# Nasal mucus metabolites in chronic rhinosinusitis with versus without olfactory dysfunction (LC-MS, negative mode)

Patients with chronic rhinosinusitis were grouped by the Sniffin' Sticks test. Those with a combined threshold, discrimination and identification score below 30.75 had olfactory dysfunction (hyposmia or anosmia), and the rest had normal smell. Mucus from the middle nasal meatus was collected with a sponge and profiled by reverse-phase LC-MS in negative electrospray mode. Patients had not used antibiotics, corticosteroids, antihistamines or leukotriene antagonists in the month before sampling.

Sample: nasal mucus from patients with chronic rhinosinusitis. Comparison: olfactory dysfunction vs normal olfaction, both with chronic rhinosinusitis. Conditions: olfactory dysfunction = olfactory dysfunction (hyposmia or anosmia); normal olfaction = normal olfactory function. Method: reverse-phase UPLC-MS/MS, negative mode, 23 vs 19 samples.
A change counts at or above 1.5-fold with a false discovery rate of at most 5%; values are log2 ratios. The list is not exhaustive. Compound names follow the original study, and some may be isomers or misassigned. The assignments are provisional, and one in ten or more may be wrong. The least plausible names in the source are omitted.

Of 44 compounds tested, none was higher and 1 lower in “olfactory dysfunction” than in “normal olfaction”.

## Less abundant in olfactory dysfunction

| compound | log2 ratio | replicates agreeing | q |
| --- | --- | --- | --- |
| Guanosine | -0.9 | 20/23 | 0.04 |

Among compounds passing the strict test, the purine nucleoside guanosine was lower in mucus from patients with impaired smell.